Small molecules in aeration tank versus raw industrial saponification wastewater

This comparison sets cell-free (0.2 µm) filtrates from the aeration tank of an activated sludge module against the untreated saponification wastewater entering the same plant. In the aeration tank the water is mixed with air and a suspended microbial community that breaks down organic matter. The wastewater is highly saline and carries chlorinated organics such as dichloropropane and chloroacetone.

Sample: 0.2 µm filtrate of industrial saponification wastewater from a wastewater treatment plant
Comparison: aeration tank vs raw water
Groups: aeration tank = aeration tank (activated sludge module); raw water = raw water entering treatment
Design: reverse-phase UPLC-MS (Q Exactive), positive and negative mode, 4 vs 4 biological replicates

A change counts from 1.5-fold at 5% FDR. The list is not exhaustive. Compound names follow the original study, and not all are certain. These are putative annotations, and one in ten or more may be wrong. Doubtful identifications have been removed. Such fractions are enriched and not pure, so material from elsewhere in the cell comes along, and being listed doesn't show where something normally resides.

Of 8 compounds tested, 2 were higher and 5 lower in “aeration tank” than in “raw water”.

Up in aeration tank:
Molecule	Fold change
Pantothenic acid	190×
Succinic acid	110×

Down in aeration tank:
Name	Fold change
3-Hydroxybutyric acid	10×
2,3-Dihydroxyisovaleric acid	9.6×
3-Isopropylmalic acid	5.8×
Palmitic acid	1.8×
Azelaic acid	1.8×

Pantothenic acid (vitamin B5) and succinic acid are far higher in the aeration tank. Several small hydroxy acids, including 3-hydroxybutyric, 2,3-dihydroxyisovaleric and 3-isopropylmalic acid, are lower than in the raw water. The surge in succinic acid is specific to the aeration tank and is not carried into the secondary sedimentation tank that follows it.